Metabolites of Oldenlandia diffusa fruits (negative-mode targeted LC-MS/MS)

Fruits were harvested from Oldenlandia diffusa, a medicinal herb of the Rubiaceae used in traditional Chinese medicine, grown alongside its relative Oldenlandia corymbosa. Each sample pooled fruits from several plants, which were freeze-dried, extracted in aqueous methanol and profiled by widely targeted MRM LC-MS/MS in negative ion mode.

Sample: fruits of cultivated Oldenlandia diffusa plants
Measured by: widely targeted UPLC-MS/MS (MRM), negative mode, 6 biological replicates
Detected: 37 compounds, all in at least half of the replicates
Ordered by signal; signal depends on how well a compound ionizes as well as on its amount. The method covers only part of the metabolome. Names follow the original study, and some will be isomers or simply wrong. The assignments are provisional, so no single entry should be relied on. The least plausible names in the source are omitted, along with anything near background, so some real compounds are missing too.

Asperulosidic acid
Caffeic acid
Deacetylasperuloside
Ursolic acid (tentative)
Deacetylasperulosidic acid
Rubiadin
Cryptochlorogenic acid
Coumaroylquinic acid
4-Hydroxybenzoic acid glucoside
2-Hydroxy-3-hydroxymethylanthraquinone
Isoquercitrin
Ferulic acid (tentative)
2-Hydroxy-3-methylanthraquinone
1-O-p-Coumaroyl-beta-D-glucose
4-Hydroxybenzoic acid
1-Caffeoyl-beta-D-glucose (tentative)
1-(4-Hydroxybenzoyl)glucose
1-O-Vanilloylglucose
Monotropein
Rutin
6-O-p-Coumaroylscandoside methyl ester
Loganic acid
Vanillic acid
Lucidin
5-p-Coumaroylquinic acid
Sinapic acid
Quinolinic acid
Kaempferol 3-sophoroside
Geniposidic acid
4-Hydroxybenzaldehyde
Protocatechuic acid (tentative)
Phenylacetic acid
Asperulosidic acid methyl ester
Hedyotisol B (tentative)
Hedyotisol A (tentative)
Phosphoethanolamine
Syringic acid

The iridoid glycoside asperulosidic acid gives the largest signal, with caffeic acid second. Anthraquinones typical of the Rubiaceae are well represented, including rubiadin and 2-hydroxy-3-hydroxymethylanthraquinone. The lignans hedyotisol A and B, named after Hedyotis, are tentatively identified at low signal.